**Fecal metabolites of captive Gansu red deer (Cervus elaphus kansuensis), positive-ion LC-MS**

Fresh feces were collected right after defecation from farmed Gansu red deer, an endemic Chinese subspecies of red deer, fed by hand throughout the year. Small molecules were extracted with acetonitrile and methanol and measured by reversed-phase chromatography with high-resolution mass spectrometry in positive-ion mode. Fecal contents reflect diet, host bile and digestive secretions, and microbial metabolism.

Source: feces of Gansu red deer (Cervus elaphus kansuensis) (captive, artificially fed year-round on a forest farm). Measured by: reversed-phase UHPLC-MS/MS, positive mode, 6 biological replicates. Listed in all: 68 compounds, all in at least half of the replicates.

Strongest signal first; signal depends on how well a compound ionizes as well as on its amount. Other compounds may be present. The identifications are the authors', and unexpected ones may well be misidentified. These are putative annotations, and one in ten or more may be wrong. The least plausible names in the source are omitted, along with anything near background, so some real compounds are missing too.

7-Ketolithocholic acid
Stercobilin
12,13-DiHOME
MG 18:2
Adenosine
Nicotinic acid
Hypoxanthine
Leu-Pro
MG 18:1
N-Acetyltryptophan
Choline
Pantothenic acid
Deoxyadenosine
Pyroglutamic acid
Lithocholic acid
Phytosphingosine
Tryptophan
Phenethylamine
Cytosine
Oleoyl ethanolamide
Biliverdin
Pipecolic acid
Urocanic acid
LPE 18:1
Cholic acid
LPE 16:0
Stearoyl ethanolamide
LPE 18:2
CAR 2:0
(R)-Equol
gamma-Glu-Leu
CAR 4:0
Val-Pro
MG 16:0
2-Methylbutyrylcarnitine
Ala-Gln
Tyramine
Homoserine
Deoxycytidine
N-Acetyltyrosine
Ala-Lys
N-Acetylphenylalanine
Riboflavin
Leu-Ala
Aspartic acid
Deoxyuridine
Kynurenine
Glucuronic acid
gamma-Glu-Met
MG 14:0
Allolithocholic acid
Val-Ser
gamma-Tocopherol
LPA 18:0
Phe-Phe
Deoxyinosine
Thiamine
Ala-Trp
Quinic acid
Phe-Pro
Luteolin
Sphinganine
Phenylacetylglycine
CAR 3:0
Kaempferol
Cholesterol
5'-Methylthioadenosine
Guanidoacetic acid

The microbially modified bile acid 7-ketolithocholic acid and stercobilin, the bilirubin breakdown pigment that colours feces, are among the strongest signals. Monoacylglycerols, nucleosides and many short dipeptides also feature, consistent with digestion products in the gut. Intensities reflect ionization efficiency as well as amount, so poorly ionizing compounds such as cholesterol rank low.